# Metabolites in mitochondrial fractions of human SNU-368 hepatocellular carcinoma cells after TFAM knockdown

TFAM (mitochondrial transcription factor A) is needed to transcribe and maintain mitochondrial DNA, so depleting it cripples the respiratory chain and oxidative metabolism. SNU-368 liver cancer cells with TFAM knocked down were compared with cells carrying a control construct. Mitochondria were pelleted from homogenates by differential centrifugation, and a targeted LC-MS/MS panel quantified glycolytic, pentose phosphate and TCA cycle metabolites along with nucleotides and redox cofactors.

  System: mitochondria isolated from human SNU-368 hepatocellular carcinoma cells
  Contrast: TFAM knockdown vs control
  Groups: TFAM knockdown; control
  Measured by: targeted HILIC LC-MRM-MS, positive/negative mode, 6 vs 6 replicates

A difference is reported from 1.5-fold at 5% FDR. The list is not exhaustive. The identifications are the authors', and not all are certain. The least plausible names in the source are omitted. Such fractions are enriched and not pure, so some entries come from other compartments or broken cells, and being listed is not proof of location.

Of 21 compounds compared, 7 were higher and 8 lower in “TFAM knockdown” than in “control”.

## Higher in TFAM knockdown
name	fold_change
6-Phosphogluconic acid	5.7×
Ribose 5-phosphate	3.4×
Glucose 6-phosphate	3.3×
ADP	3×
Fructose 6-phosphate	2.4×
NADPH	2.1×
Citric acid	1.7×

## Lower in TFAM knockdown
compound	fold_change
Malic acid	62×
Acetyl-CoA	7.3×
NAD+	7.2×
UDP-glucose	4.6×
3-Phosphoglyceric acid	2.5×
NADH	1.9×
GDP	1.5×
Oxaloacetic acid	1.5×

Malate falls about 62-fold in knockdown mitochondria, and acetyl-CoA and NAD+ each drop about 7-fold, in keeping with impaired TCA cycle and respiratory chain activity. Glucose 6-phosphate, ribose 5-phosphate and 6-phosphogluconate rise, but these belong to cytosolic pathways and probably reflect cytosol carried into this crude pellet. The comparison involves one knockdown line against one control line.